Metabolites of epididymal white adipose tissue from wild-type male mice on a standard diet (1 to 250 of 501)

Epididymal white fat was taken from adult male C57BL/6J mice kept on a standard rodent diet and profiled by untargeted liquid chromatography–mass spectrometry. The animals were the wild-type controls in a study of mice overexpressing the antioxidant enzyme NQO1. Tissues were collected after a 24-hour fast followed by 3 hours of refeeding.

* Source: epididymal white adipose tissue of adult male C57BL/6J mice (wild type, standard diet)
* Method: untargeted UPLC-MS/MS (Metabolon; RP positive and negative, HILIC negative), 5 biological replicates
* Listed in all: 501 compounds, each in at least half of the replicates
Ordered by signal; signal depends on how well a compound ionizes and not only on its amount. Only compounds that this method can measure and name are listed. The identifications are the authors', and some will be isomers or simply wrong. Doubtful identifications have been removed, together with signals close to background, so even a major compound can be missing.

{"compound": "Palmitic acid", "seen in": "5/5"}
{"compound": "Stearic acid", "seen in": "5/5"}
{"compound": "Linoleic acid", "seen in": "5/5"}
{"compound": "Oleic acid or Vaccenic acid", "seen in": "5/5"}
{"compound": "Creatine", "seen in": "5/5"}
{"compound": "Choline", "seen in": "5/5"}
{"compound": "Proline", "seen in": "5/5"}
{"compound": "Taurine", "seen in": "5/5"}
{"compound": "Glutamic acid", "seen in": "5/5"}
{"compound": "Carnitine", "seen in": "5/5"}
{"compound": "Glycerophosphocholine", "seen in": "5/5"}
{"compound": "Palmitoleic acid", "seen in": "5/5"}
{"compound": "Hypoxanthine", "seen in": "5/5"}
{"compound": "PC 16:0_18:2", "seen in": "5/5"}
{"compound": "CAR 2:0", "seen in": "5/5"}
{"compound": "PC 18:0_18:2", "seen in": "5/5"}
{"compound": "Alanine", "seen in": "5/5"}
{"compound": "Pantothenic acid", "seen in": "5/5"}
{"compound": "Inosine", "seen in": "5/5"}
{"compound": "myo-Inositol", "seen in": "5/5"}
{"compound": "Succinic acid", "seen in": "5/5"}
{"compound": "SM 34:1;O2", "seen in": "5/5"}
{"compound": "PC 18:1_18:2", "seen in": "5/5"}
{"compound": "MG 18:2", "seen in": "5/5"}
{"compound": "Glutamine", "seen in": "5/5"}
{"compound": "Threonic acid", "seen in": "5/5"}
{"compound": "Nicotinamide", "seen in": "5/5"}
{"compound": "MG 18:1", "seen in": "5/5"}
{"compound": "FA 18:3", "seen in": "5/5"}
{"compound": "Glucose", "seen in": "5/5"}
{"compound": "Arginine", "seen in": "5/5"}
{"compound": "Methionine", "seen in": "5/5"}
{"compound": "Myristic acid", "seen in": "5/5"}
{"compound": "Isoleucine", "seen in": "5/5"}
{"compound": "Phenylalanine", "seen in": "5/5"}
{"compound": "Phosphocholine", "seen in": "5/5"}
{"compound": "AMP", "seen in": "5/5"}
{"compound": "PC 16:0_18:1", "seen in": "5/5"}
{"compound": "Lactic acid", "seen in": "5/5"}
{"compound": "Aspartic acid", "seen in": "5/5"}
{"compound": "Malic acid", "seen in": "5/5"}
{"compound": "Serine", "seen in": "5/5"}
{"compound": "Leucine", "seen in": "5/5"}
{"compound": "Threonine", "seen in": "5/5"}
{"compound": "DG 18:1_18:2", "seen in": "5/5"}
{"compound": "Asparagine", "seen in": "5/5"}
{"compound": "Glyceric acid", "seen in": "5/5"}
{"compound": "MG 16:0", "seen in": "5/5"}
{"compound": "PC 16:0_20:4", "seen in": "5/5"}
{"compound": "2-Hydroxyglutaric acid", "seen in": "5/5"}
{"compound": "Lysine", "seen in": "5/5"}
{"compound": "Adenosine", "seen in": "5/5"}
{"compound": "Citrulline", "seen in": "5/5"}
{"compound": "Phosphate", "seen in": "5/5"}
{"compound": "PE 18:1_18:2", "seen in": "5/5"}
{"compound": "Valine", "seen in": "5/5"}
{"compound": "PC 16:0_16:0", "seen in": "5/5"}
{"compound": "PC 18:0_20:4", "seen in": "5/5"}
{"compound": "PE 18:0_18:2", "seen in": "5/5"}
{"compound": "Arachidonic acid", "seen in": "5/5"}
{"compound": "Sulfate", "seen in": "5/5"}
{"compound": "SM 18:1;O2/24:1 or SM 18:2;O2/24:0", "seen in": "5/5"}
{"compound": "DG 16:0_18:2", "seen in": "5/5"}
{"compound": "LPC 16:0", "seen in": "5/5"}
{"compound": "Methyl phosphate", "seen in": "5/5"}
{"compound": "PE 16:0_18:2", "seen in": "5/5"}
{"compound": "Fumaric acid", "seen in": "5/5"}
{"compound": "Deoxycarnitine", "seen in": "5/5"}
{"compound": "Hydroxyproline", "seen in": "5/5"}
{"compound": "Creatinine", "seen in": "5/5"}
{"compound": "Citric acid", "seen in": "5/5"}
{"compound": "Glycerophosphoethanolamine", "seen in": "5/5"}
{"compound": "SM 18:1;O2/18:0", "seen in": "5/5"}
{"compound": "PE 18:0_20:4", "seen in": "5/5"}
{"compound": "Lauric acid", "seen in": "5/5"}
{"compound": "Pentadecanoic acid", "seen in": "5/5"}
{"compound": "PC 18:2_18:2", "seen in": "5/5"}
{"compound": "LPC 18:2", "seen in": "5/5"}
{"compound": "PE P-16:0/20:4", "seen in": "5/5"}
{"compound": "Heptadecanoic acid", "seen in": "5/5"}
{"compound": "LPC 18:0", "seen in": "5/5"}
{"compound": "DG 18:2_18:2", "seen in": "5/5"}
{"compound": "Glycine", "seen in": "5/5"}
{"compound": "FA 20:1", "seen in": "5/5"}
{"compound": "PC 18:0_18:1", "seen in": "5/5"}
{"compound": "PS 18:0_20:4", "seen in": "5/5"}
{"compound": "PE 18:1_20:4", "seen in": "5/5"}
{"compound": "5-Aminovaleric acid betaine", "seen in": "5/5"}
{"compound": "DG 34:3", "seen in": "5/5"}
{"compound": "Arachidic acid", "seen in": "5/5"}
{"compound": "SM 18:1;O2/22:0", "seen in": "5/5"}
{"compound": "Urea", "seen in": "5/5"}
{"compound": "CAR 16:0", "seen in": "5/5"}
{"compound": "Cytidine", "seen in": "5/5"}
{"compound": "PE 16:0_20:4", "seen in": "5/5"}
{"compound": "Histamine", "seen in": "5/5"}
{"compound": "Glutathione disulfide", "seen in": "5/5"}
{"compound": "CAR 4:0", "seen in": "5/5"}
{"compound": "Tyrosine", "seen in": "5/5"}
{"compound": "Ergothioneine", "seen in": "5/5"}
{"compound": "Tryptophan", "seen in": "5/5"}
{"compound": "Cer 18:1;O2/16:0", "seen in": "5/5"}
{"compound": "1-Methylhistamine", "seen in": "5/5"}
{"compound": "Glycerol", "seen in": "5/5"}
{"compound": "GMP", "seen in": "5/5"}
{"compound": "Erythronic acid", "seen in": "5/5"}
{"compound": "2-Oxoglutaric acid", "seen in": "5/5"}
{"compound": "PC 16:0_16:1", "seen in": "5/5"}
{"compound": "Pyroglutamic acid", "seen in": "5/5"}
{"compound": "PC 16:1_18:2", "seen in": "5/5"}
{"compound": "FA 16:2", "seen in": "5/5"}
{"compound": "FA 14:1", "seen in": "5/5"}
{"compound": "CAR 18:1", "seen in": "5/5"}
{"compound": "Stearoyl ethanolamide", "seen in": "5/5"}
{"compound": "PS 18:0_18:2", "seen in": "5/5"}
{"compound": "PI 18:0_20:4", "seen in": "5/5"}
{"compound": "SM 38:1;O2", "seen in": "5/5"}
{"compound": "Uridine", "seen in": "5/5"}
{"compound": "Xanthine", "seen in": "5/5"}
{"compound": "Phosphoethanolamine", "seen in": "5/5"}
{"compound": "SM 42:3;O2", "seen in": "5/5"}
{"compound": "SM 18:1;O2/22:1 or SM 18:2;O2/22:0 or SM 16:1;O2/24:1", "seen in": "5/5"}
{"compound": "DG 18:1_18:1", "seen in": "5/5"}
{"compound": "CAR 3:0", "seen in": "5/5"}
{"compound": "CAR 4:0;OH", "seen in": "5/5"}
{"compound": "PC 16:0_22:6", "seen in": "5/5"}
{"compound": "SM 18:2;O2/16:0 or SM 18:1;O2/16:1", "seen in": "5/5"}
{"compound": "13-HODE or 9-HODE", "seen in": "5/5"}
{"compound": "Histidine", "seen in": "5/5"}
{"compound": "Palmitoylethanolamide", "seen in": "5/5"}
{"compound": "Ornithine", "seen in": "5/5"}
{"compound": "alpha-Tocopherol", "seen in": "5/5"}
{"compound": "Guanosine", "seen in": "5/5"}
{"compound": "DG 18:2_18:3", "seen in": "5/5"}
{"compound": "3-Hydroxy-3-methylglutaric acid", "seen in": "5/5"}
{"compound": "UMP", "seen in": "5/5"}
{"compound": "PE 16:0_22:6", "seen in": "5/5"}
{"compound": "SM 18:0;O2/16:0", "seen in": "5/5"}
{"compound": "LPC 18:1", "seen in": "5/5"}
{"compound": "PE 18:2_18:2", "seen in": "5/5"}
{"compound": "Glycerophosphoinositol", "seen in": "5/5"}
{"compound": "4-(Methylamino)butanoic acid", "seen in": "5/5"}
{"compound": "CMP", "seen in": "5/5"}
{"compound": "FA 17:1", "seen in": "5/5"}
{"compound": "Guanidoacetic acid", "seen in": "5/5"}
{"compound": "Thioproline", "seen in": "5/5"}
{"compound": "SM 18:1;O2/18:1 or SM 18:2;O2/18:0", "seen in": "5/5"}
{"compound": "PE 18:1_22:6", "seen in": "5/5"}
{"compound": "Orotic acid", "seen in": "5/5"}
{"compound": "PE 16:0_18:1", "seen in": "5/5"}
{"compound": "Cer 18:2;O2/16:0", "seen in": "5/5"}
{"compound": "Docosahexaenoic acid", "seen in": "5/5"}
{"compound": "Maltose", "seen in": "5/5"}
{"compound": "2-Hydroxy-3-methylbutyric acid", "seen in": "5/5"}
{"compound": "Glycerol 3-phosphate", "seen in": "5/5"}
{"compound": "beta-Alanine", "seen in": "5/5"}
{"compound": "SM 38:2;O2", "seen in": "5/5"}
{"compound": "FA 20:3", "seen in": "5/5"}
{"compound": "EPA", "seen in": "5/5"}
{"compound": "Oleoyl ethanolamide", "seen in": "5/5"}
{"compound": "N-Acetylglutamic acid", "seen in": "5/5"}
{"compound": "PE 18:0_22:6", "seen in": "5/5"}
{"compound": "PC 18:2_20:4", "seen in": "5/5"}
{"compound": "MG 20:4", "seen in": "5/5"}
{"compound": "Methyl glucopyranoside", "seen in": "5/5"}
{"compound": "SM 18:1;O2/23:0", "seen in": "5/5"}
{"compound": "SM 18:1;O2/24:0", "seen in": "5/5"}
{"compound": "MG 16:1", "seen in": "5/5"}
{"compound": "PE P-18:0/20:4", "seen in": "5/5"}
{"compound": "LPE 18:0", "seen in": "5/5"}
{"compound": "PE P-16:0/18:1", "seen in": "5/5"}
{"compound": "CAR 18:2", "seen in": "5/5"}
{"compound": "CAR 5:0", "seen in": "5/5"}
{"compound": "Ascorbic acid", "seen in": "5/5"}
{"compound": "IMP", "seen in": "5/5"}
{"compound": "1-Methylnicotinamide", "seen in": "5/5"}
{"compound": "Pipecolic acid", "seen in": "5/5"}
{"compound": "Urocanic acid", "seen in": "5/5"}
{"compound": "2,3-Dihydroxybutyric acid", "seen in": "5/5"}
{"compound": "Cholesterol", "seen in": "5/5"}
{"compound": "SM 41:2;O2", "seen in": "5/5"}
{"compound": "LPE 18:2", "seen in": "5/5"}
{"compound": "DG 16:1_18:2", "seen in": "5/5"}
{"compound": "PG 16:0_18:1", "seen in": "5/5"}
{"compound": "FA 14:2", "seen in": "5/5"}
{"compound": "Oxalic acid", "seen in": "5/5"}
{"compound": "PI 16:0_20:4", "seen in": "5/5"}
{"compound": "Dimethylglycine", "seen in": "5/5"}
{"compound": "Cer 42:3;O2", "seen in": "5/5"}
{"compound": "CAR 16:1", "seen in": "5/5"}
{"compound": "CAR 14:0", "seen in": "5/5"}
{"compound": "PE P-16:0/18:2", "seen in": "5/5"}
{"compound": "Gulonic acid", "seen in": "5/5"}
{"compound": "Sphingosine", "seen in": "5/5"}
{"compound": "5'-Methylthioadenosine", "seen in": "5/5"}
{"compound": "LPE 18:1", "seen in": "5/5"}
{"compound": "LPI 18:0", "seen in": "5/5"}
{"compound": "DG 16:0_18:1", "seen in": "5/5"}
{"compound": "Nicotinic acid", "seen in": "5/5"}
{"compound": "CAR 18:1;OH", "seen in": "5/5"}
{"compound": "Methionine sulfoxide", "seen in": "5/5"}
{"compound": "FA 22:5", "seen in": "5/5"}
{"compound": "Ribulonic acid or Xylulonic acid or Lyxonic acid", "seen in": "5/5"}
{"compound": "PI 18:1_20:4", "seen in": "5/5"}
{"compound": "PC 18:0_22:6", "seen in": "5/5"}
{"compound": "2-Hydroxybutyric acid or 2-Hydroxyisobutyric acid", "seen in": "5/5"}
{"compound": "Methylmalonic acid", "seen in": "5/5"}
{"compound": "LPC 20:4", "seen in": "5/5"}
{"compound": "Allantoin", "seen in": "5/5"}
{"compound": "5-Aminopentanoic acid", "seen in": "4/5"}
{"compound": "Arabonic acid or Xylonic acid", "seen in": "5/5"}
{"compound": "2,4-Dihydroxybutanoic acid", "seen in": "5/5"}
{"compound": "cis-Urocanic acid", "seen in": "5/5"}
{"compound": "Cysteine-glutathione disulfide", "seen in": "5/5"}
{"compound": "LPS 18:0", "seen in": "5/5"}
{"compound": "Glycerophosphoglycerol", "seen in": "5/5"}
{"compound": "CAR 6:0;OH", "seen in": "5/5"}
{"compound": "LPE 16:0", "seen in": "5/5"}
{"compound": "N-Acetylserine", "seen in": "5/5"}
{"compound": "DG 14:0_18:2", "seen in": "5/5"}
{"compound": "FA 19:1", "seen in": "5/5"}
{"compound": "Capric acid", "seen in": "5/5"}
{"compound": "DG 16:1_18:1", "seen in": "5/5"}
{"compound": "Galactonic acid", "seen in": "5/5"}
{"compound": "N6,N6,N6-Trimethyllysine", "seen in": "5/5"}
{"compound": "FA 12:1", "seen in": "5/5"}
{"compound": "CAR 16:0;OH", "seen in": "5/5"}
{"compound": "Cer 18:2;O2/22:0", "seen in": "5/5"}
{"compound": "1-Methylhistidine", "seen in": "5/5"}
{"compound": "PC 16:0_18:0", "seen in": "5/5"}
{"compound": "Cysteine", "seen in": "5/5"}
{"compound": "SM 33:1;O2", "seen in": "5/5"}
{"compound": "Uric acid", "seen in": "5/5"}
{"compound": "PE 18:2_20:4", "seen in": "5/5"}
{"compound": "Adenine", "seen in": "5/5"}
{"compound": "PC P-16:0/20:4", "seen in": "5/5"}
{"compound": "LPE 20:4", "seen in": "5/5"}
{"compound": "CAR 3:0;DC", "seen in": "5/5"}
{"compound": "Anserine", "seen in": "5/5"}
{"compound": "SM 18:1;O2/16:0;O", "seen in": "5/5"}
{"compound": "PC 18:1_22:6", "seen in": "5/5"}
{"compound": "1-Methyl-4-imidazoleacetic acid", "seen in": "5/5"}
{"compound": "Heme", "seen in": "5/5"}
{"compound": "Glycerophosphoserine", "seen in": "5/5"}
{"compound": "3-Methylhistidine", "seen in": "5/5"}
{"compound": "Imidazoleacetic acid", "seen in": "5/5"}
{"compound": "Pyruvic acid", "seen in": "5/5"}
{"compound": "Orotidine", "seen in": "5/5"}
{"compound": "PE 18:0_18:1", "seen in": "5/5"}
{"compound": "Succinylcarnitine", "seen in": "5/5"}

Free long-chain fatty acids lead the list (palmitic, stearic, linoleic and oleic), followed by polar metabolites typical of tissue extracts such as creatine, choline, proline, taurine and carnitine. Some of the free fatty acid signal may come from breakdown of stored triglyceride during handling and extraction.